Title: Hex3Cer 18:1;O2/24:1

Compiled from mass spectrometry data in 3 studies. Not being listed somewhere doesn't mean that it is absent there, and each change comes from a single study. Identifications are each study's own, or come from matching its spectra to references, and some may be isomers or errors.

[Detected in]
- colorectal tumor (Homo sapiens); 1 study
- blood plasma (Homo sapiens); 1 study
- blood serum (Homo sapiens); 1 study